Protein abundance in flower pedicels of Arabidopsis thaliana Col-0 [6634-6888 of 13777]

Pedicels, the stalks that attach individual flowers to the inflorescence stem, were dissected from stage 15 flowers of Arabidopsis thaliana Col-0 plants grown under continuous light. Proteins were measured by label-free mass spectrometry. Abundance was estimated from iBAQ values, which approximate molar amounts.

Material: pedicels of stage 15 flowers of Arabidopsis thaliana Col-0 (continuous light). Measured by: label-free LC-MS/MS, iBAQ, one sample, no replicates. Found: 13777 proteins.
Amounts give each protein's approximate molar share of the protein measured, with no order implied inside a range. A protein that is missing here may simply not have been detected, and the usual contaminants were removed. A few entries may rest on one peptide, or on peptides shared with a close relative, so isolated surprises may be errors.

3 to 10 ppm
ABCI11 – ABC transporter I family member 11, chloroplastic [Q8LEF6]
ACS10 – Probable aminotransferase ACS10 [Q9LQ10]
ADK – Adenylate kinase 1, chloroplastic [Q9ZUU1]
AFB3 – Protein AUXIN SIGNALING F-BOX 3 [Q9LPW7]
AGD4 – ADP-ribosylation factor GTPase-activating protein AGD4 [Q9SMX5]
AGO2 – Protein argonaute 2 [Q9SHF3]
AMC9 – Metacaspase-9 [Q9FYE1]
AP1 – Floral homeotic protein APETALA 1 [P35631]
APD3 – E3 ubiquitin-protein ligase APD3 [B3H754]
ARF6 – Auxin response factor 6 [Q9ZTX8]
ARS1 – Protein ABA AND ROS SENSITIVE 1 [Q9M8S7]
ASG2 – Protein ALTERED SEED GERMINATION 2 [Q94BQ3]
ASIL2 – Trihelix transcription factor ASIL2 [Q9LJG8]
ASK4 – SKP1-like protein 4 [Q9LNT9]
ASK7 – Shaggy-related protein kinase eta [Q39011]
At1g01920 – SET domain-containing protein [AT1G01920]
At1g03140 – Pre-mRNA-splicing factor 18 [AT1G03140]
At1g05730 – FAM136A-like protein (DUF842) [AT1G05730]
At1g06200 – Peptidase S24/S26A/S26B/S26C family protein [AT1G06200]
At1g07650 – Probable LRR receptor-like serine/threonine-protein kinase At1g07650 [C0LGE0]
AT1G07705
At1g08220 – AT1G08220-like protein [AT1G08220]
At1g08940 – Phosphoglycerate mutase-like protein AT74H [O04035]
At1g09794 – Cx9C motif-containing protein 4 [AT1G09794]
At1g11320 – GDSL esterase/lipase [AT1G11320]
At1g17330 – HD/PDEase domain-containing protein [AT1G17330]
At1g19170 – (thale cress) hypothetical protein [AT1G19170]
At1g20410 – tRNA pseudouridine(55) synthase [AT1G20410]
At1g22660 – Polynucleotide adenylyltransferase family protein [AT1G22660]
At1g22750 – Transmembrane protein [AT1G22750]
At1g22970 – Cyclin-D1-binding protein [AT1G22970]
At1g23220 – Dynein light chain [AT1G23220]
At1g23890 – NHL domain-containing protein [AT1G23890]
At1g25530 – Lysine histidine transporter-like 6 [Q9C6M2]
At1g27300 – F17L21.9 [AT1G27300]
At1g27430 – GYF domain-containing protein [AT1G27430]
At1g27700 – AT1G27700 protein [AT1G27700]
At1g29320 – At1g29320 [AT1G29320]
At1g30300 – (thale cress) hypothetical protein [AT1G30300]
At1g30440 – BTB/POZ domain-containing protein At1g30440 [Q9S9Q9]
At1g30680 – Twinkle homolog protein, chloroplastic/mitochondrial [B5X582]
At1g32928 – Avr9/Cf-9 rapidly elicited protein [AT1G32928]
At1g33230 – TMPIT-like protein [AT1G33230]
At1g44770 – At1g44770 [AT1G44770]
At1g47380 – Probable protein phosphatase 2C 12 [Q9FX08]
AT1G51805
At1g52320 – Kinesin-like protein [AT1G52320]
At1g52540 – non-specific serine/threonine protein kinase [AT1G52540]
At1g54730 – Sugar transporter ERD6-like 5 [Q3ECP7]
At1g64355 – 1-acyl-sn-glycerol-3-phosphate acyltransferase [AT1G64355]
At1g67390 – Putative F-box protein At1g67390 [Q9FYF4]
At1g73200 – SMP-LTD domain-containing protein [AT1G73200]
At1g75210 – Cytosolic IMP-GMP specific 5-nucleotidase, putative [AT1G75210]
At1g76460 – AT1G76460 protein [AT1G76460]
At2g01080 – Expressed protein [AT2G01080]
At2g19340 – Uncharacterized protein At2g19340 [AT2G19340]
At2g20390 – Cytochrome oxidase complex assembly protein [AT2G20390]
At2g22120 – RING-CH-type domain-containing protein [AT2G22120]
At2g25720 – Uncharacterized protein [AT2G25720]
At2g29590 – Acyl-coenzyme A thioesterase 13 [AT2G29590]
At2g39190 – ABC1 atypical kinase-like domain-containing protein [AT2G39190]
At2g40110 – Protein yippee-like [AT2G40110]
At2g40800 – (thale cress) hypothetical protein [AT2G40800]
At3g01380 – GPI ethanolamine phosphate transferase 1 [AT3G01380]
At3g01690 – (thale cress) hypothetical protein [AT3G01690]
At3g03940 – Putative casein kinase [AT3G03940]
At3g04490 – Exportin-4 [AT3G04490]
At3g06330 – RING/U-box superfamily protein [AT3G06330]
At3g06610 – DNA-binding enhancer protein-like protein [AT3G06610]
At3g07790 – (thale cress) hypothetical protein [AT3G07790]
AT3G11810
At3g16560 – Probable protein phosphatase 2C 40 [Q9LUS8]
At3g18900 – Ternary complex factor MIP1 leucine-zipper protein [AT3G18900]
At3g19740 – P-loop containing nucleoside triphosphate hydrolases superfamily protein [AT3G19740]
At3g22980 – Elongation factor-like 1 [AT3G22980]
At3g23020 – Pentatricopeptide repeat-containing protein At3g23020 [Q9LS88]
AT3G23570
At3g24180 – Non-lysosomal glucosylceramidase [AT3G24180]
At3g24570 – Peroxisomal membrane 22 kDa (Mpv17/PMP22) family protein [AT3G24570]
At3g52050 – Uncharacterized protein At3g52050 [AT3G52050]
At3g52120 – SURP and G-patch domain-containing protein 1-like protein [Q94C11]
At3g56210 – ARM repeat superfamily protein [AT3G56210]
At3g63390 – Uncharacterized protein At3g63390 [AT3G63390]
At4g00670 – At4g00670 [AT4G00670]
At4g04190 – Transmembrane protein [AT4G04190]
At4g04940 – Transducin family protein / WD-40 repeat family protein [AT4G04940]
At4g06744 – Uncharacterized protein At4g06744 [Q8W3M4]
At4g10360 – AT4G10360 protein [AT4G10360]
At4g13550 – Uncharacterized protein At4g13550 [AT4G13550]
At4g15390 – HSR201 like protein [AT4G15390]
At4g16580 – Probable protein phosphatase 2C 55 [Q9SUK9]
AT4G169907
At4g20320 – CTP synthase (glutamine hydrolyzing) [AT4G20320]
At4g24270 – RRM domain-containing protein [AT4G24270]
At4g25870 – At4g25870 [AT4G25870]
At4g27595 – WEB family protein At4g27595, chloroplastic [F4JJP1]
At4g30490 – AFG1-like ATPase family protein [AT4G30490]
At4g30500 – Uncharacterized protein AT4g30500 [AT4G30500]
At4g33080 – non-specific serine/threonine protein kinase [AT4G33080]
At4g33120 – Uncharacterized protein [AT4G33120]
At4g34950 – Uncharacterized protein [AT4G34950]
At4g35500 – non-specific serine/threonine protein kinase [AT4G35500]
At4g38020 – At4g38020 [AT4G38020]
AT5G05060
At5g05210 – AT5g05210/K2A11_8 [AT5G05210]
At5g08320 – At5g08320 [AT5G08320]
At5g10070 – 18S rRNA aminocarboxypropyltransferase [AT5G10070]
AT5G15802
AT5G17900
At5g18230 – Uncharacterized protein At5g18230 [AT5G18230]
At5g19151 – Uncharacterized protein [AT5G19151]
At5g20130 – (thale cress) hypothetical protein [AT5G20130]
At5g20600 – AT5g20600/F7C8_190 [AT5G20600]
At5g22860 – AT5G22860 protein [AT5G22860]
At5g38220 – Serine aminopeptidase S33 domain-containing protein [AT5G38220]
AT5G43400
AT5G44000 – GST C-terminal domain-containing protein
At5g44410 – Berberine bridge enzyme-like 27 [Q9FI25]
AT5G47420
AT5G50650
At5g58480 – Glucan endo-1,3-beta-glucosidase 9 [Q9FGH4]
At5g59460 – Scarecrow-like transcription factor 11 (SCL11) [AT5G59460]
AT5G59770
At5g61660 – AT5G61660 protein [AT5G61660]
At5g63280 – (thale cress) hypothetical protein [AT5G63280]
At5g63905 – At5g63905 [AT5G63905]
At5g64650 – 50S ribosomal protein L17 [AT5G64650]
ATJ6 – Chaperone protein dnaJ 6 [Q9FL54]
ATRPAC42 [AT1G60850]
ATRPC14 [AT2G29540]
AUG2 – AUGMIN subunit 2 [O48767]
B'BETA – Serine/threonine protein phosphatase 2A 57 kDa regulatory subunit B' beta isoform [O04376]
B'THETA – Serine/threonine protein phosphatase 2A 57 kDa regulatory subunit B' theta isoform [Q8LF36]
B3GALT4 – Probable beta-1,3-galactosyltransferase 4 [Q8LEJ9]
BAG3 – BAG family molecular chaperone regulator 3 [Q9LYP4]
BAM8 – Beta-amylase 8 [Q9FH80]
BGAL2 – Beta-galactosidase 2 [Q9LFA6]
BLOS2 – Biogenesis of lysosome-related organelles complex 1 subunit 2 [F4K657]
CALS3 – Callose synthase 3 [Q9LXT9]
CAT8 – Cationic amino acid transporter 8, vacuolar [Q9SHH0]
CAX1 – Vacuolar cation/proton exchanger 1 [Q39253]
CDKB1-1 – Cyclin-dependent kinase B1-1 [P25859]
CKL5 – Casein kinase 1-like protein 5 [Q9ZUP4]
CKL7 – Casein kinase 1-like protein 7 [Q9FFH8]
CLC-A – Chloride channel protein CLC-a [P92941]
CNGC6 – Probable cyclic nucleotide-gated ion channel 6 [O82226]
CPL1 – RNA polymerase II C-terminal domain phosphatase-like 1 [Q5YDB6]
CPL4 – RNA polymerase II C-terminal domain phosphatase-like 4 [Q00IB6]
CRRSP38 – Cysteine-rich repeat secretory protein 38 [Q9LRJ9]
CRSP – CO(2)-response secreted protease [Q9LNU1]
CRY2 – Cryptochrome-2 [Q96524]
CRYD – Cryptochrome DASH, chloroplastic/mitochondrial [Q84KJ5]
CYCT1-5 – Cyclin-T1-5 [Q9FKE6]
CYP75B1 – Flavonoid 3'-monooxygenase [Q9SD85]
CYP94D2 [AT3G56630]
DGK1 – Diacylglycerol kinase 1 [Q39017]
DRP5A – Dynamin-related protein 5A [F4HPR5]
DTX29 – Protein DETOXIFICATION 29 [Q38956]
ECT3 – YTH domain-containing protein ECT3 [F4K1Z0]
EER5 – Enhanced ethylene response protein 5 [Q8GWE6]
EMB2756 [AT1G34550]
EP3 – Endochitinase EP3 [Q9M2U5]
FIE – Polycomb group protein FERTILIZATION-INDEPENDENT ENDOSPERM [Q9LT47]
FTSHI3 – Probable inactive ATP-dependent zinc metalloprotease FTSHI 3, chloroplastic [Q9M895]
GEBP – GLABROUS1 enhancer-binding protein [Q9ASZ1]
GEK1 – D-aminoacyl-tRNA deacylase [Q9ZPQ3]
GGH1 – Gamma-glutamyl hydrolase 1 [Q9SYL6]
GLR3.1 – Glutamate receptor 3.1 [Q7XJL2]
GRIK2 – Serine/threonine-protein kinase GRIK2 [Q5HZ38]
GYRBC – DNA gyrase subunit B, chloroplastic [Q9SS38]
HAG1 – Histone acetyltransferase GCN5 [Q9AR19]
HPGT2 – Hydroxyproline O-galactosyltransferase HPGT2 [Q94A05]
HSFA1B – Heat stress transcription factor A-1b [O81821]
ICR1 – Interactor of constitutive active ROPs 1 [Q8LE98]
IMPA9 – Importin subunit alpha-9 [F4KF65]
IREH1 – Probable serine/threonine protein kinase IREH1 [F4J6F6]
KIN14J – Kinesin-like protein KIN-14J [B3H6Z8]
KIN7D – Kinesin-like protein KIN-7D, mitochondrial [Q8W5R5]
KIWI – RNA polymerase II transcriptional coactivator KIWI [O65154]
KU70 – ATP-dependent DNA helicase 2 subunit KU70 [Q9FQ08]
LECRKS1 – L-type lectin-domain containing receptor kinase S.1 [Q9M9E0]
LPCAT2 – Lysophospholipid acyltransferase 2 [Q9CAN8]
MAD1 – Mitotic spindle checkpoint protein MAD1 [Q9LTY1]
MAP2A – Methionine aminopeptidase 2A [Q9FV49]
MBF1C – Multiprotein-bridging factor 1c [Q9LV58]
MCM3 – DNA replication licensing factor MCM3 [Q9FL33]
MED25 – Mediator of RNA polymerase II transcription subunit 25 [Q7XYY2]
MIF2 – Mini zinc finger protein 2 [Q9LJW5]
MKP1 – Protein-tyrosine-phosphatase MKP1 [Q9C5S1]
MRG1 – Protein MRG1 [Q94C32]
MT2A – Metallothionein-like protein 2A [P25860]
NAT2 – Nucleobase-ascorbate transporter 2 [Q94C70]
NDA2 – Internal alternative NAD(P)H-ubiquinone oxidoreductase A2, mitochondrial [O80874]
ndhD – NAD(P)H-quinone oxidoreductase chain 4, chloroplastic [P26288]
NHL2 – NDR1/HIN1-like protein 2 [Q9SRN1]
NOP2C – rRNA (cytosine-C(5))-methyltransferase NOP2C [Q84MA1]
NUP107 – Nuclear pore complex protein NUP107 [Q8L748]
NUP133 – Nuclear pore complex protein NUP133 [F4IGA5]
NUP96 – Nuclear pore complex protein NUP96 [Q8LLD0]
P85 – Senescence/dehydration-associated protein At4g35985, chloroplastic [F4JNX2]
PAH2 – Phosphatidate phosphatase PAH2 [Q9FMN2]
PDE318 [AT1G80770]
PGR – Protein PGR [Q0WP96]
PHOX3 – Protein PHOX3 [F4K487]
PHYE – Phytochrome E [P42498]
PME8 – Probable pectinesterase 8 [O23038]
PMEI9 – Pectinesterase inhibitor 9 [Q9SI72]
POLD1 – DNA polymerase delta catalytic subunit [Q9LVN7]
PPC6-1 – Probable protein phosphatase 2C 33 [Q9M8R7]
PSY1 – Phytoene synthase 1, chloroplastic [P37271]
PUB41 – U-box domain-containing protein 41 [Q0WUF6]
RABA3 – Ras-related protein RABA3 [Q9LNK1]
RBL4 – RHOMBOID-like protein 4 [F4JBM4]
RNS3 – Ribonuclease 3 [P42815]
ROD1 – Phosphatidylcholine:diacylglycerol cholinephosphotransferase 1 [Q9LVZ7]
RPH1 – Protein RESISTANCE TO PHYTOPHTHORA 1, chloroplastic [Q9ZU82]
RS40 – Serine/arginine-rich splicing factor RS40 [P92965]
SAP6 – Zinc finger A20 and AN1 domain-containing stress-associated protein 6 [Q94B40]
SBH1 – Sphinganine C4-monooxygenase 1 [Q8VYI1]
SCAR2 – Protein SCAR2 [Q5XPJ9]
SDH3-1 [AT5G09600]
SDN1 – Small RNA degrading nuclease 1 [A3KPE8]
SEC1A – Berberine bridge enzyme-like 1 [Q9LPC3]
SKIP16 – F-box protein SKIP16 [Q9LND7]
SPHK1 – Sphingosine kinase 1 [Q8L7L1]
SPY – Probable UDP-N-acetylglucosamine--peptide N-acetylglucosaminyltransferase SPINDLY [Q96301]
SRF3 – Protein STRUBBELIG-RECEPTOR FAMILY 3 [Q6R2K3]
SSL1 – Protein STRICTOSIDINE SYNTHASE-LIKE 1 [F4IJZ6]
STIPL1 – Septin and tuftelin-interacting protein 1 homolog 1 [Q9SHG6]
STY8 – Serine/threonine-protein kinase STY8 [O22558]
SUVH3 – Histone-lysine N-methyltransferase, H3 lysine-9 specific SUVH3 [Q9C5P4]
SWC4 – SWR1-complex protein 4 [Q8VZL6]
SWI3B – SWI/SNF complex subunit SWI3B [Q84JG2]
SYP52 – Syntaxin-52 [Q94KK7]
TAF6 – Transcription initiation factor TFIID subunit 6 [Q9MAU3]
TERC – Thylakoid membrane protein TERC, chloroplastic [F4JZG9]
TGA2 – Transcription factor TGA2 [P43273]
TNO1 – Trans-Golgi network-localized SYP41-interacting protein 1 [F4I9A2]
TOPP4 – Serine/threonine-protein phosphatase PP1 isozyme 4 [P48484]
TOZ – Protein TORMOZ EMBRYO DEFECTIVE [Q9LFE2]
TPS9 – Probable alpha,alpha-trehalose-phosphate synthase [UDP-forming] 9 [Q9LRA7]
TRO – Protein TRAUCO [Q9C8J7]
UBP26 – Ubiquitin carboxyl-terminal hydrolase 26 [Q9SCJ9]
UGT89A2 – UDP-glycosyltransferase 89A2 [Q9LZD8]
UPF3 – Regulator of nonsense transcripts UPF3 [Q9FVW4]
VPS36 – Vacuolar protein sorting-associated protein 36 [Q9FF81]
VPS37-2 – Vacuolar protein-sorting-associated protein 37 homolog 2 [Q3EBL9]
WDL2 – Protein WVD2-like 2 [Q9ASW8]
WIP3 – WPP domain-interacting protein 3 [Q94AV5]
WRKY4 – Probable WRKY transcription factor 4 [Q9XI90]
XEG113 – Arabinosyltransferase XEG113 [Q8VXZ5]
XI-1 – Myosin-5 [Q39160]
ZHD11 – Zinc-finger homeodomain protein 11 [Q9SEZ1]
ZOP1 – Zinc finger protein ZOP1 [Q7XA66]
ZW10 – Centromere/kinetochore protein zw10 homolog [O48626]